Polar metabolites in whole zebrafish larvae lacking both glo1 and akr1a1a compared with wild type

Glyoxalase 1 (glo1) detoxifies methylglyoxal, and aldo-keto reductase 1A1A (akr1a1a) detoxifies acrolein and other reactive aldehydes. Both carbonyls can modify arginine residues in proteins. Zebrafish larvae lacking both enzymes were compared with wild-type larvae at 4 days post fertilization by targeted GC-MS/MS of whole-body polar metabolites. The double mutants accumulate methylglyoxal and acrolein and have raised whole-body glucose.

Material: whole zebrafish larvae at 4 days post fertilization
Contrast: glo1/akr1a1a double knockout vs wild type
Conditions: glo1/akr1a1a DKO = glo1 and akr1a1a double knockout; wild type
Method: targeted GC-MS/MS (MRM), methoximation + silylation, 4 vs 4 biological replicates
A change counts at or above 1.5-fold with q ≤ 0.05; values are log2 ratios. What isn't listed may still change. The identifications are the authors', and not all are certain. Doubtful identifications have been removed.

Of 75 compounds compared, 4 were higher and 2 lower in “glo1/akr1a1a DKO” than in “wild type”.

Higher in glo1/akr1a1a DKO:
Xanthine — +1.9, 2/2 agree
Glucaric acid — +1.6, 4/4 agree
Adenosine — +0.8, 4/4 agree
Glyceric acid — +0.8, 4/4 agree

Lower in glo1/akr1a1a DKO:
Dihydrouracil — -4.3, 2/2 agree
2-Aminoadipic acid — -1.4, 4/4 agree

Dihydrouracil, a pyrimidine breakdown intermediate, shows by far the largest change and is lower in the double knockouts. Two purine-related compounds, xanthine and adenosine, are higher, as are glucaric and glyceric acids. Larvae lacking only one of the two enzymes show part of the same shift, so the effect appears graded with the loss of detoxifying capacity rather than unique to the double mutant.